TG 58:3

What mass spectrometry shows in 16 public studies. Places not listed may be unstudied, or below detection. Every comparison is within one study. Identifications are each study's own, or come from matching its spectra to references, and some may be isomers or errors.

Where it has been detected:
• blood plasma (Homo sapiens) [2 studies]
• blood serum (Homo sapiens) [2 studies]
• whole body (Anopheles coluzzii with Plasmodium falciparum) [1 study]
• adult (Caenorhabditis elegans) [1 study]
• seed (Chenopodium album) [1 study]
• seed (Chenopodium formosanum) [1 study]
• seed (Chenopodium quinoa) [1 study]
• kidney marrow (Danio rerio) [1 study]
• blood plasma (Gadus morhua) [1 study]
• breast milk (Homo sapiens) [1 study]
• esophageal squamous cell carcinoma cells (Homo sapiens) [1 study]
• monocyte-derived macrophages (Homo sapiens with Mycobacterium tuberculosis) [1 study]
• ovary (Mytilus edulis) [1 study]
• testis (Mytilus edulis) [1 study]
• leaf (Solanum lycopersicum) [1 study]
• fruit pericarp (Solanum lycopersicum) [1 study]
• ocean water column (microbial community) [1 study]

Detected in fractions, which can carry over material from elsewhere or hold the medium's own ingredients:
• liver, microsomes (Gadus morhua) [1 study]

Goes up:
• ahp2,3,5 triple mutant vs wild type, both 200 mM NaCl for 24 h [whole 11-day-old Arabidopsis thaliana seedlings grown on agar plates]: 87-fold (n=5)
• arr1,10,12 triple mutant vs wild type, both 200 mM NaCl for 24 h [whole 11-day-old Arabidopsis thaliana seedlings grown on agar plates]: 59-fold (n=5)

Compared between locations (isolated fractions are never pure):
• ovary vs testis [Mytilus edulis]: 2.1-fold higher (n=43)